== Shoot metabolites of Lotus japonicus after stepwise acclimation to 100 mM NaCl ==

Salt was introduced gradually to soil-grown Lotus japonicus Gifu: 50 mM NaCl in the nutrient solution from day 8, then 100 mM from day 12 until harvest at day 28. Control plants received no salt. Whole shoots were extracted and their polar metabolites profiled by gas chromatography–mass spectrometry.

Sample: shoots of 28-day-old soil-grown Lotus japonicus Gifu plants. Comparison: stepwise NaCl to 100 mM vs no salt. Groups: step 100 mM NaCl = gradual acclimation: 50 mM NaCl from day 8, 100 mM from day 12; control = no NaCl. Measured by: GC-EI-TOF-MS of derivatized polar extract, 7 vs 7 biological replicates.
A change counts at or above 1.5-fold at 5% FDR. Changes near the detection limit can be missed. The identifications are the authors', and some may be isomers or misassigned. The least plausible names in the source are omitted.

Of 59 compounds tested, 9 were higher and 9 lower in “step 100 mM NaCl” than in “control”.

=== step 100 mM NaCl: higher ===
{"Metabolite": "Proline", "Fold": "14×", "Consistent replicates": "7/7", "q": "6e-08"}
{"Metabolite": "Pipecolic acid", "Fold": "7.3×", "Consistent replicates": "7/7", "q": "7e-11"}
{"Metabolite": "4-O-Methyl-myo-inositol", "Fold": "4.8×", "Consistent replicates": "7/7", "q": "8e-12"}
{"Metabolite": "Serine", "Fold": "4.2×", "Consistent replicates": "7/7", "q": 0.0006}
{"Metabolite": "Glycine", "Fold": "1.9×", "Consistent replicates": "7/7", "q": "9e-06"}
{"Metabolite": "Threonine", "Fold": "1.8×", "Consistent replicates": "7/7", "q": 0.03}
{"Metabolite": "myo-Inositol", "Fold": "1.6×", "Consistent replicates": "7/7", "q": "1e-08"}
{"Metabolite": "Maltose", "Fold": "1.6×", "Consistent replicates": "7/7", "q": "3e-05"}
{"Metabolite": "Trehalose", "Fold": "1.5×", "Consistent replicates": "7/7", "q": "6e-07"}

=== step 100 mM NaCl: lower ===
{"Name": "Malic acid", "Fold": "4.3×", "Consistent replicates": "7/7", "q": "7e-11"}
{"Name": "Malonic acid", "Fold": "4.2×", "Consistent replicates": "7/7", "q": "6e-07"}
{"Name": "4-Hydroxycinnamic acid", "Fold": "3.3×", "Consistent replicates": "7/7", "q": "1e-06"}
{"Name": "Phosphate", "Fold": "3.1×", "Consistent replicates": "7/7", "q": "6e-07"}
{"Name": "Oxalic acid", "Fold": "2.5×", "Consistent replicates": "6/6", "q": 0.03}
{"Name": "Citric acid", "Fold": "2.3×", "Consistent replicates": "7/7", "q": "4e-07"}
{"Name": "Succinic acid", "Fold": "2.3×", "Consistent replicates": "7/7", "q": "6e-08"}
{"Name": "Fumaric acid", "Fold": "1.7×", "Consistent replicates": "7/7", "q": "6e-07"}
{"Name": "Glutamine", "Fold": "1.7×", "Consistent replicates": "7/7", "q": 0.002}

Proline shows the largest increase, accompanied by pipecolic acid, 4-O-methyl-myo-inositol, serine and glycine. Organic acids such as malic, malonic, oxalic, citric and succinic acid decline, as does phosphate. Note that the authors found a sizeable part of salt responses varied between independent repeats of this experiment.